== Fecal metabolites of wild greater horseshoe bats (Rhinolophus ferrumequinum), negative-ion LC-MS ==

Droppings from wild adult male greater horseshoe bats, which feed mainly on moths and beetles, were collected shortly after capture in northeastern China. Methanol–water extracts were profiled by untargeted reversed-phase liquid chromatography–mass spectrometry in negative ion mode. The material combines remains of insect prey, host-derived compounds and products of gut bacteria.

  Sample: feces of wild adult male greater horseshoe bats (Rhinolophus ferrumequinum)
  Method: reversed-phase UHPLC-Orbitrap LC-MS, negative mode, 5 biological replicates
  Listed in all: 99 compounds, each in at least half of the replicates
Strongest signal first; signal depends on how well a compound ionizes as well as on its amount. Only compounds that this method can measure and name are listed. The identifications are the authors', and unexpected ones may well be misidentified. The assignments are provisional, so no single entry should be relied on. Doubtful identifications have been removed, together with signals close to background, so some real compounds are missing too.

  Glutamic acid
  LPC 16:0
  Aspartic acid
  Uric acid
  Adenosine
  Tryptophan
  Riboflavin
  Phenylalanine
  LPE 18:0
  N-Acetyldopamine
  Malic acid
  Ketoleucine
  Deoxyinosine
  Glutamine
  Allantoin
  Xanthurenic acid
  Xanthine
  Serine
  3-Hydroxybutyric acid
  Deoxyguanosine
  Ile-Glu
  9,10-DiHOME
  Pro-Hyp
  N-Acetylleucine
  Asparagine
  Phenyllactic acid
  Leu-Pro
  Glu-Val
  Ala-Pro
  3,4-Dihydroxyphenylacetic acid
  Formiminoglutamic acid
  Taurine
  3-Hydroxy-3-methylglutaric acid
  N-Acetylaspartic acid
  Glu-Phe
  N-Acetylglutamic acid
  Nicotinic acid
  Gly-Leu
  4-Pyridoxic acid
  Phenylacetylglutamine
  N-Acetylhistidine
  LPC 18:2
  2-Hydroxyglutaric acid
  Glyceric acid
  N2-Acetylornithine
  Asn-Ile
  Aconitic acid
  Mevalonic acid
  Ser-Ile
  LPE 18:2
  Xanthosine
  Citrulline
  4-Hydroxyphenyllactic acid
  13-HODE
  Phenylacetylglycine
  Dodecanedioic acid
  Ala-Glu
  Inosine
  Orotic acid
  Ala-Ile
  N-Acetyllysine
  Ser-Leu
  Val-Val
  Thr-Val
  Asp-Phe
  Malonic acid
  Dihydrocaffeic acid
  Val-Ile
  Creatine
  Gly-Phe
  Ala-Thr
  Asn-Pro
  Deoxycytidine
  Pro-Thr
  Leu-Phe
  Protocatechuic acid
  Val-Phe
  Ala-Leu
  4-Hydroxyphenylpyruvic acid
  N-Acetylgalactosamine
  Thr-Ile
  Val-Tyr
  Ile-Val
  Ala-Phe
  Deoxycholic acid
  Phenylacetic acid
  Muramic acid
  Asn-Phe
  Arg-Leu
  UMP
  Ala-Gln
  AMP
  LPC 20:4
  dCMP
  dTMP
  N-Acetylhistamine
  20-Hydroxyecdysone
  Nicotinamide
  dAMP

Free amino acids such as glutamic and aspartic acid rank near the top, together with purine breakdown products including uric acid, xanthine and allantoin. N-Acetyldopamine, a catechol used in hardening insect cuticle, and the insect moulting hormone 20-hydroxyecdysone point to the insect diet. Many short dipeptides are also present, consistent with protein digestion; all names come from untargeted database matching and are tentative.